# Mouse colon tissue metabolites by positive-mode untargeted LC-MS

Colon tissue from sham-irradiated male C57BL/6J mice given daily saline gavage was profiled as the healthy reference in a study of radiation-induced intestinal injury. Metabolites were extracted in aqueous methanol and analysed by untargeted reverse-phase LC-MS in positive ion mode, which favours amines, amino acids, acylcarnitines and choline-containing lipids.

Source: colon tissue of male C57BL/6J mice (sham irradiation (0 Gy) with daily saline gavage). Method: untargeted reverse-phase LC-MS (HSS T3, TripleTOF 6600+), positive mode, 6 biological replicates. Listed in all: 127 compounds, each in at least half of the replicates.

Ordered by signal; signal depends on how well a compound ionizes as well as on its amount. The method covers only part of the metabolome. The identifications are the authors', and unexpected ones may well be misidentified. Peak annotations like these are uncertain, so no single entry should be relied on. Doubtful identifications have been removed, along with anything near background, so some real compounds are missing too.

• LPC 20:4
• CAR 18:0
• Phytosphingosine
• Phenylalanine
• SM 18:1;O2/16:0
• Nicotinamide
• Creatine
• LPC 22:6
• Leucine
• LPE 18:2
• CAR 18:1
• Tyrosine
• CAR 2:0
• Choline
• Betaine
• LPE 18:1
• Riboflavin
• LPC 20:3
• LPC 15:0
• PC 16:0_18:1
• Tryptophan
• Proline
• LPC 18:3
• Pantothenic acid
• PC 16:0_22:6
• ADP
• CAR 14:0
• Carnitine
• LPC 14:0
• Phosphocholine
• MG 16:0
• SM 18:1;O2/18:1
• LPE 16:1
• Xanthine
• Adenosine
• Lysine
• MG 18:0
• Dimethylarginine
• Methionine
• Glu-Val
• CAR 16:1
• Glutamine
• Glutathione
• PC 18:1_18:1
• Histidine
• CAR 4:0
• 3-Methylglutarylcarnitine
• Asp-Ala
• Glu-Glu
• Cer 18:1;O2/16:0
• CAR 5:0
• LPC P-16:0
• Uracil
• MG 18:1
• LPC 22:4
• Linoleoyl ethanolamide
• 5-Hydroxyindoleacetic acid
• S-Adenosylmethionine
• CAR 3:0
• PC 18:0_22:6
• Thiamine
• Kynurenine
• Protoporphyrin IX
• Gln-Asp
• LPC 17:0
• PC 18:0_20:4
• SM 18:1;O2/18:0
• PE 18:0_18:1
• Pro-Ile
• Ornithine
• GMP
• Guanosine
• dAMP
• Trigonelline
• Glu-Ser
• CAR 14:1
• PC P-16:0_18:1
• Oleoyl ethanolamide
• Biliverdin
• Pyridoxine
• Palmitoylethanolamide
• Leu-Glu
• Ribose
• Stearoyl ethanolamide
• N-Acetylglucosamine
• Asp-Gln
• Phe-Pro
• Urobilin
• Gly-Phe
• Gly-Tyr
• Arg-Ile
• Citrulline
• Indican
• Tyr-Glu
• N-Acetyllysine
• Phe-Phe
• Val-Val
• 1-Methylinosine
• His-Phe
• Gln-Phe
• 2-Aminoadipic acid
• Spermidine
• Glu-Thr
• UMP
• Tyr-Tyr
• Leu-Ala
• Thr-Phe
• CAR 6:0
• Leu-Val
• Kynurenic acid
• N6-Methyladenosine
• Phe-Val
• Ethylmalonic acid
• CAR 10:0
• Ile-Gln
• Retinol
• PC P-18:0/20:4
• Glycitein
• PC 14:0_16:0
• His-Gly
• N-Acetylglutamic acid
• DG 18:1_18:1
• GlcCer 18:1;O2/16:0
• 5-Hydroxytryptophan
• His-Leu
• Pro-Asn
• Ile-Lys

Lysophosphatidylcholines such as LPC 20:4 and LPC 22:6, long-chain acylcarnitines and phytosphingosine sit near the top, alongside sphingomyelins and phosphatidylcholines of cell membranes. Urobilin and indican, which arise from bacterial breakdown of bilirubin and tryptophan, are also detected, consistent with tissue in contact with the gut lumen.